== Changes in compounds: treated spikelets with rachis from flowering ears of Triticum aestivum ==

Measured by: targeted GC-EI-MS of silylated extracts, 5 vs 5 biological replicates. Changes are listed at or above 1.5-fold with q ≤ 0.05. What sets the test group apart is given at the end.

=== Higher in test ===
{"metabolite": "Isoleucine", "fold_change": "3.6-fold", "consistent_replicates": "5/5"}
{"metabolite": "Lysine", "fold_change": "3.5-fold", "consistent_replicates": "5/5"}
{"metabolite": "Valine", "fold_change": "2.3-fold", "consistent_replicates": "5/5"}
{"metabolite": "Urea", "fold_change": "2.2-fold", "consistent_replicates": "5/5"}
{"metabolite": "Tyrosine", "fold_change": "2.1-fold", "consistent_replicates": "5/5"}
{"metabolite": "Phenylalanine", "fold_change": "2.1-fold", "consistent_replicates": "5/5"}
{"metabolite": "Proline", "fold_change": "1.9-fold", "consistent_replicates": "5/5"}
{"metabolite": "Methionine", "fold_change": "1.7-fold", "consistent_replicates": "5/5"}
{"metabolite": "Putrescine", "fold_change": "1.6-fold", "consistent_replicates": "5/5"}
{"metabolite": "Threonine", "fold_change": "1.6-fold", "consistent_replicates": "5/5"}

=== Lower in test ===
{"metabolite": "Spermidine", "fold_change": "1.7-fold", "consistent_replicates": "2/2"}
{"metabolite": "Fructose", "fold_change": "1.6-fold", "consistent_replicates": "5/5"}
{"metabolite": "Galactopyranose", "fold_change": "1.6-fold", "consistent_replicates": "4/5"}
{"metabolite": "Threonic acid", "fold_change": "1.6-fold", "consistent_replicates": "5/5"}

The two groups: deoxynivalenol vs water mock at 24 h, near-isogenic line C3. Deoxynivalenol is a Fusarium trichothecene mycotoxin. It inhibits peptidyl transferase on eukaryotic ribosomes and contributes to the spread of head blight in wheat ears. Central spikelets of flowering ears of line C3 were treated with 1 mg of toxin or with water and sampled after 24 h. Chaff, florets and rachis were all included. C3 is one of several near-isogenic lines carrying different combinations of the resistance loci Fhb1 and Qfhs.ifa-5A.

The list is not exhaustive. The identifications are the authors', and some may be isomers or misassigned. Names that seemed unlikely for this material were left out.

Isoleucine, valine, tyrosine, phenylalanine, lysine, proline, methionine and threonine all increase, together with urea and putrescine. Spermidine, fructose, galactose and threonic acid are lower. This fits a shift in nitrogen and carbohydrate metabolism rather than a single pathway.